Title: Raffinose

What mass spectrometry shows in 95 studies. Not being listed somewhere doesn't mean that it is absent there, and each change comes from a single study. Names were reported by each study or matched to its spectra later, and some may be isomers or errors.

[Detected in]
  feces (Mus musculus); 13 studies
  cecal contents (Mus musculus); 4 studies
  root (Arabidopsis thaliana); 3 studies
  colon contents (Mus musculus); 3 studies
  leaf (Nicotiana tabacum); 3 studies
  leaf (Arabidopsis thaliana); 2 studies
  shoot (Arabidopsis thaliana); 2 studies
  seed (Chenopodium quinoa); 2 studies
  cecal contents (Gallus gallus); 2 studies
  shoot (Lotus japonicus); 2 studies
  grain (Oryza sativa); 2 studies
  cecal content (Rattus norvegicus); 2 studies
  rhizosphere soil (microbial community with Salix matsudana); 2 studies
  leaf (Agave americana); 1 study
  seed (Amaranthus caudatus); 1 study
  seed (Amaranthus cruentus); 1 study
  seed (Amaranthus hypochondriacus); 1 study
  seedling (Arabidopsis thaliana); 1 study
  seed (Arabidopsis thaliana); 1 study
  cell suspension culture (Arabidopsis thaliana); 1 study
  taproot (Beta vulgaris); 1 study
  mesophyll cells (Brassica napus); 1 study
  guard cells (Brassica napus); 1 study
  inflorescence (Cannabis sativa); 1 study
  seed (Chenopodium album); 1 study
  seed (Chenopodium formosanum); 1 study
  plant-based burger (Cicer arietinum with Beta vulgaris with Daucus carota with Allium cepa with Allium sativum with Avena sativa with Manihot esculenta); 1 study
  fruit pith (Citrus reticulata); 1 study
  intestinal contents (Cyprinus carpio); 1 study
  tuber (Dioscorea polystachya); 1 study
  jejunal contents (Gallus gallus); 1 study
  tuber (Gastrodia elata with Heyndrickxia coagulans); 1 study
  leaf (Ginkgo biloba); 1 study
  root (Glycine max); 1 study
  fermented soybean (Glycine max); 1 study
  tempeh (Glycine max with Rhizopus sp.); 1 study
  seed (Glycine max); 1 study
  leaf (Glycine soja); 1 study
  root (Glycine soja); 1 study
  feces (Homo sapiens); 1 study
  leaf (Hordeum vulgare); 1 study
  leaf (Kandelia obovata); 1 study
  shoot (Lotus burttii); 1 study
  shoot (Lotus corniculatus); 1 study
  shoot (Lotus creticus); 1 study
  shoot (Lotus filicaulis); 1 study
  shoot (Lotus tenuis); 1 study
  shoot (Lotus uliginosus); 1 study
  leaf (Medicago sativa); 1 study
  seed (Medicago truncatula); 1 study
  intestinal contents (Micropterus salmoides); 1 study
  duodenal contents (Mus musculus); 1 study
  jejunal contents (Mus musculus); 1 study
  ileal contents (Mus musculus); 1 study
  small intestinal content (Mus musculus); 1 study
  developing grain (Oryza sativa); 1 study
  leaf (Oryza sativa); 1 study
  leaf (Osmanthus fragrans); 1 study
  root (Paeonia lactiflora); 1 study
  fruit (Panax ginseng); 1 study
  pod (Phaseolus vulgaris); 1 study
  leaf (Piper sarmentosum); 1 study
  flower (Piper sarmentosum); 1 study
  fruit (Piper sarmentosum); 1 study
  root (Piper sarmentosum); 1 study
  stem (Piper sarmentosum); 1 study
  phloem (Populus tremula); 1 study
  cambium (Populus tremula); 1 study
  expanding xylem (Populus tremula); 1 study
  mature xylem (Populus tremula); 1 study
  root (Populus trichocarpa); 1 study
  intestinal contents (Rattus norvegicus); 1 study
  bark (Salix integra); 1 study
  bark (Salix miyabeana); 1 study
  bark (Salix × jiangsuensis); 1 study
  ovary (Solanum lycopersicum); 1 study
  feces (Sus scrofa); 1 study
  feces (Taeniopygia guttata); 1 study
  grain flour (Triticum aestivum); 1 study
  leaf (Triticum aestivum); 1 study
  seed (Vicia faba); 1 study
  flower (Vitex negundo); 1 study
  stem (Vitex negundo); 1 study
  leaf (Vitex negundo); 1 study
  leaf (Vitis vinifera); 1 study
  grassland soil (microbial community); 1 study
  pasture forage (microbial community); 1 study
  fermented soybean (microbial community with Glycine max); 1 study
  supragingival dental plaque (microbial community with Homo sapiens); 1 study

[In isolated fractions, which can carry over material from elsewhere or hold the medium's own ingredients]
  leaf surface, surface wash (Arabidopsis thaliana); 1 study
  leaf, apoplast (Hordeum vulgare); 1 study
  leaf, apoplast (Hordeum vulgare with Xanthomonas translucens); 1 study
  feces, supernatant (Mus musculus); 1 study
  biological soil crust, soil water (microbial community); 1 study

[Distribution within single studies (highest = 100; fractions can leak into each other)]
  Vitex negundo: leaf 100, stem 85, flower 18

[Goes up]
  dehulled developing grains from inferior spikelets of field-grown rice; elevated temperature vs ambient, inferior spikelets at 30 days after flowering: 3.2× (n=6)
  embryos of developing Juglans mandshurica fruit; 70 vs 30 days after pollination: 8.6× (n=3)
  embryos of developing Juglans mandshurica fruit; 90 vs 30 days after pollination: 36× (n=3)
  feces of mice; cefoperazone in drinking water vs clean water: 25× (n=5)
  leaves of field-grown Nicotiana tabacum cv. K326 plants; 40 vs 20 days after topping, field site LF: 2× (n=3)
  leaves of field-grown rice during grain filling; elevated temperature vs ambient, 30 days after flowering: 1.9× (n=6)
  rosette leaves of soil-grown Arabidopsis thaliana Col-0 plants; stepwise salt acclimation to 75 mM NaCl vs no salt: 4.7× (n=6)
  rosette leaves of soil-grown Arabidopsis thaliana Col-0 plants; stepwise NaCl to 25 mM vs no added salt: 3.5× (n=5)
  rosette leaves of soil-grown Arabidopsis thaliana Col-0 plants; stepwise NaCl to 50 mM vs no added salt: 5.8× (n=5)
  rosette leaves of soil-grown Arabidopsis thaliana Col-0 plants; stepwise NaCl to 75 mM vs no added salt: 7.7× (n=5)
  rosette leaves of soil-grown Arabidopsis thaliana Col-0 plants; stepwise acclimation to 25 mM NaCl vs no added salt: 4.1× (n=6)
  rosette leaves of soil-grown Arabidopsis thaliana Col-0 plants; stepwise acclimation to 50 mM NaCl vs no added salt: 7.6× (n=6)
  rosette leaves of soil-grown Arabidopsis thaliana Col-0 plants; stepwise acclimation to 75 mM NaCl vs no added salt: 12× (n=6)
  roots of 4-week-old soil-grown Arabidopsis thaliana plants; 6 days of water withholding vs well watered, wild type: 16× (n=5)
  roots of 4-week-old soil-grown Arabidopsis thaliana plants; 6 days of water withholding vs well watered, BRL3 overexpressor: 47× (n=4)
  roots of 4-week-old soil-grown Arabidopsis thaliana plants; 6 days of water withholding vs well watered, bri1 bak1 brl1 brl3 quadruple mutant: 2.2× (n=5)
  roots of alfalfa (Medicago sativa) seedlings; 1 d rewatering after drought vs drought, cultivar WL168: 2.7× (n=6)
  developing seeds of Vicia faba; 45 vs 30 days after anthesis, grain cultivar QiDou No.2: 14× (n=6)
  developing seeds of Vicia faba; 45 vs 30 days after anthesis, vegetable cultivar TongCanXian No.7: 5.3× (n=6)
  whole 11-day-old Arabidopsis thaliana seedlings grown on agar plates; ahp2,3,5 triple mutant vs wild type, both 200 mM NaCl for 24 h: 3.4× (n=3)
  whole 11-day-old Arabidopsis thaliana Col-0 seedlings grown on agar plates; heat 45 °C for 5 h vs unstressed control: 4.8× (n=3)
  whole 11-day-old Arabidopsis thaliana Col-0 seedlings grown on agar plates; primed heat (38 °C then 45 °C) vs unstressed control: 43× (n=3)
  whole 11-day-old Arabidopsis thaliana Col-0 seedlings grown on agar plates; heat 45 °C 5 h with vs without 38 °C priming: 6.9× (n=3)
  whole 11-day-old Arabidopsis thaliana Col-0 seedlings grown on agar plates; 2-day recovery after heat vs unstressed control: 8.1× (n=3)
  shoots of Lotus filicaulis plants; NaCl up to 150 mM vs no added salt: 4.4× (n=6)
  shoots of Lotus filicaulis plants; gradual NaCl stress up to 150 mM vs control: 6.1× (n=6)
  shoots of 4-week-old soil-grown Arabidopsis thaliana plants; 6 days of water withholding vs well watered, wild type: 19× (n=5)
  shoots of 4-week-old soil-grown Arabidopsis thaliana plants; 3 days of water withholding vs well watered, wild type: 4.3× (n=5)
  shoots of 4-week-old soil-grown Arabidopsis thaliana plants; 6 days of water withholding vs well watered, BRL3 overexpressor: 12× (n=5)
  shoots of 4-week-old soil-grown Arabidopsis thaliana plants; 6 days of water withholding vs well watered, bri1 bak1 brl1 brl3 quadruple mutant: 13× (n=5)
  taproots of greenhouse-grown sugarbeet (Beta vulgaris) plants; 40 d storage at 5 °C vs at harvest: 6.3× (n=6)

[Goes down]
  feces of mice; ketogenic diet vs control purified diet: 9× (n=5)
  feces of mice; non-absorbable antibiotics vs saline, both after total lung irradiation: 1.8× (n=6)
  feces of gnotobiotic C57BL/6J mice; bacterial colonization vs germ-free, at 9 weeks: 62× (n=4)
  feces of gnotobiotic C57BL/6J mice; bacteria plus yeast colonization vs germ-free, at 9 weeks: 37× (n=4)
  feces of gnotobiotic C57BL/6J mice; bacteria plus yeasts vs yeasts alone, at 4 weeks: 57× (n=3)
  black soybeans during Sojae Semen Praeparatum fermentation; day 20 post-fermentation vs day 0 steamed beans: 10× (n=3)
  dehusked grain of Hassawi red rice (Oryza sativa); multiplex Hd2/Hd4/Hd5/GS3/GN1a/Sd1 mutant vs wild type: 1.6× (n=3)
  topsoil (0–10 cm) from field plots of a grassland plant-exclusion experiment; bare (plant exclusion) vs vegetated grassland: 2.4× (n=7)
  ovaries of Solanum lycopersicum cv. Micro-Tom plants; pollinated vs unpollinated, 2 days after anthesis, wild type: 6.3× (n=6)
  ovaries of Solanum lycopersicum cv. Micro-Tom plants; pollinated vs unpollinated, 4 days after anthesis, wild type: 160× (n=6)
  ovaries of Solanum lycopersicum cv. Micro-Tom plants; procera mutant vs wild type, at anthesis: 8.8× (n=6)
  ovaries of Solanum lycopersicum cv. Micro-Tom plants; procera mutant vs wild type, unpollinated, 2 days after anthesis: 13× (n=6)
  ovaries of Solanum lycopersicum cv. Micro-Tom plants; procera mutant vs wild type, unpollinated, 4 days after anthesis: 130× (n=6)
  roots of alfalfa (Medicago sativa) seedlings; 5 d rewatering after drought vs drought, cultivar WL168: 5.4× (n=6)
  developing seeds of Vicia faba; vegetable cultivar TongCanXian No.7 vs grain cultivar QiDou No.2, both at 45 days after anthesis: 3× (n=6)
  seeds of Glycine max at early maturity (70 days); high-protein low-oil substitution line vs Suinong14: 2.5× (n=5)
  taproots of greenhouse-grown sugarbeet (Beta vulgaris) plants; storage at 12 °C vs 5 °C, both for 40 d: 3.4× (n=6)

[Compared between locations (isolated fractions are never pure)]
  Vitex negundo; flower vs stem: 4.4× lower (n=3)
  Vitex negundo; flower vs leaf: 4× lower (n=3)